Metabolites detected in human Hep3B hepatocellular carcinoma cells by positive-mode reversed-phase LC-MS

Control Hep3B hepatocellular carcinoma cells and Hep3B cells overexpressing phosphoglucomutase 3 (PGM3) were extracted with methanol–water and analysed by untargeted LC-MS in positive ion mode. PGM3 is an enzyme of the hexosamine biosynthesis pathway. This pathway makes UDP-N-acetylglucosamine for glycosylation and protein O-GlcNAcylation. The page lists the compounds named across all samples together.

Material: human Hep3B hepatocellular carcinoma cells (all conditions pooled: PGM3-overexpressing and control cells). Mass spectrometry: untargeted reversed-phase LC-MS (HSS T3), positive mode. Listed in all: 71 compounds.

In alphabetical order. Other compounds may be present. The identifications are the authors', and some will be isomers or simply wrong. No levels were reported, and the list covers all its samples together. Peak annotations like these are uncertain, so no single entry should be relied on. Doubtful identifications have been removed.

• 5'-Methylthioadenosine
• Adenosine
• ADP
• ADP-ribose
• Alanine
• AMP
• Asparagine
• Betaine
• CAR 16:0
• CAR 18:2
• CAR 2:0
• CAR 3:0
• CAR 4:0
• Carnitine
• Cer 18:1;O2/24:1
• Citrulline
• Coenzyme A
• Cys-Gly
• Dephospho-CoA
• DG 16:0_18:1
• DG 18:1_18:1
• gamma-Glu-Glu
• GDP
• Glutamic acid
• Glutathione
• Glutathione disulfide
• Glycine
• GMP
• Guanosine
• Hypoxanthine
• Inosine
• Isoleucine
• Leucine
• LPC 14:0
• LPC 16:1
• LPC 20:4
• LPE 16:0
• LPE 16:1
• LPE 18:1
• LPE 18:2
• Lysine
• Methionine
• MG 16:0
• MG 18:1
• N-Acetylaspartic acid
• NAD+
• NADP+
• Nicotinamide
• Nicotinic acid
• Ornithine
• PC 16:0_18:1
• PC 18:0_22:6
• PC 18:1_18:1
• PC P-18:1_18:0
• PE 18:2_18:2
• Phenylalanine
• Phosphate
• Phosphocholine
• PI 18:0_20:4
• Proline
• PS 18:0_18:1
• Pyroglutamic acid
• Serine
• Spermidine
• Taurine
• Threonine
• Tyrosine
• UDP
• UMP
• Uridine
• Xanthine

Positive mode picks up free carnitine and a series of acylcarnitines from acetyl- to linoleoylcarnitine, along with NAD+, NADP+, nicotinamide and spermidine. These are joined by a range of phospholipids, lysophospholipids, diacylglycerols and a ceramide.